Liver metabolites of juvenile fourfinger threadfin on a control diet (HILIC LC-MS, negative mode)

Juvenile fourfinger threadfin (Eleutheronema tetradactylum), a farmed marine fish, were fed a commercial high-protein diet without probiotic supplement for eight weeks in a recirculating seawater system. Whole livers were extracted with cold methanol, acetonitrile and water and profiled by untargeted hydrophilic-interaction LC-MS in negative ion mode. These fish served as controls for a trial of the probiotic Bacillus coagulans.

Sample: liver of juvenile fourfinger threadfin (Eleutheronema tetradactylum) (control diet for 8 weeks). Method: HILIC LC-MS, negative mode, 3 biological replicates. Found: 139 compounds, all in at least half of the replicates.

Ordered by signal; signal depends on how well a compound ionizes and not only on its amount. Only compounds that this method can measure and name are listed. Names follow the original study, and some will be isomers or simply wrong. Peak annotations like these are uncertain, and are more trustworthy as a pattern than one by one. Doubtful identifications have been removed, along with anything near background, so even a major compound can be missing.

1. Docosahexaenoic acid
2. Oleic acid
3. Linoleic acid
4. Taurine
5. Palmitoleic acid
6. Leucine
7. Myristic acid
8. Taurocholic acid
9. Pseudouridine
10. Stearidonic acid
11. Deoxyinosine
12. LPE 16:0
13. Ser-Ile
14. LPE 18:0
15. Cytidine
16. Uracil
17. Phenylalanine
18. Glutamic acid
19. Pantothenic acid
20. LPC 22:6
21. Valine
22. Val-Ile
23. Ala-Ile
24. Taurochenodeoxycholic acid
25. FA 20:1
26. Glutamine
27. LPC 18:0
28. Lysine
29. Proline
30. Aspartic acid
31. Deoxyguanosine
32. Glycerol 3-phosphate
33. Pentadecanoic acid
34. Ile-Leu
35. LPE 18:1
36. Carnosine
37. Leu-Glu
38. Tryptophan
39. Alanine
40. Threonine
41. dTMP
42. Heptadecanoic acid
43. Inosine
44. LPC 18:1
45. Thr-Ala
46. Val-Asn
47. FA 20:3
48. Glycine
49. Ile-Phe
50. LPC 20:5
51. Stearic acid
52. Erucic acid
53. Lys-Glu
54. Glutathione disulfide
55. Ala-Ala
56. Thr-Lys
57. Lactic acid
58. myo-Inositol
59. Serine
60. Leu-Lys
61. Tyr-Thr
62. Val-Met
63. Myristoleic acid
64. N-Acetylneuraminic acid
65. Tyr-Leu
66. Gly-Gly
67. Gluconic acid
68. Leu-Asp
69. FA 20:2
70. Ser-Met
71. Gly-Arg
72. LPS 18:0
73. Glyceric acid
74. Gly-Tyr
75. 2-Hydroxyglutaric acid
76. Xanthosine
77. Methionine sulfoxide
78. LPE 18:2
79. PC 38:7
80. Gln-Glu
81. Glucuronic acid
82. Tyr-Glu
83. LPC 18:2
84. Asparagine
85. PC 40:7
86. UMP
87. Glu-Asp
88. CMP-N-acetylneuraminic acid
89. Val-Arg
90. Gly-Trp
91. N-Acetylglucosamine 6-phosphate
92. 3-Hydroxybutyric acid
93. LPC 16:0
94. CMP
95. UDP-N-acetylglucosamine
96. Fumaric acid
97. PC 40:8
98. Deoxycytidine
99. Met-Lys
100. gamma-Glu-Met
101. Gly-Asp
102. Gln-His
103. Lys-Tyr
104. LPC 20:4
105. Gln-Arg
106. LPS 18:1
107. Lys-Met
108. His-Asp
109. PI 40:7
110. Tyr-Lys
111. LPA 18:1
112. S-Adenosylhomocysteine
113. Gln-Tyr
114. SM 32:1;O2
115. dCMP
116. Met-Trp
117. Adenylosuccinic acid
118. N-Acetylaspartic acid
119. N-Acetylglucosamine 1-phosphate
120. PS 38:6
121. IMP
122. PI 40:6
123. Tyr-Asp
124. Gln-Pro
125. CDP-ethanolamine
126. Trp-Glu
127. Cysteic acid
128. NAD+
129. PS 40:7
130. Guanosine
131. Ribose
132. ATP
133. NADH
134. PE 18:0_18:2
135. UDP-galactose
136. Sedoheptulose 7-phosphate
137. PE 16:0_18:2
138. SM 34:1;O2
139. UDP-glucuronic acid

Free fatty acids lead the list, with docosahexaenoic acid first, followed by oleic, linoleic and palmitoleic acids, which fits a liver from a marine carnivorous fish. Taurine ranks high, and the bile acids detected are taurine conjugates (taurocholic and taurochenodeoxycholic acid), the usual conjugation form in fish bile. Many short dipeptides also appear, likely products of protein turnover.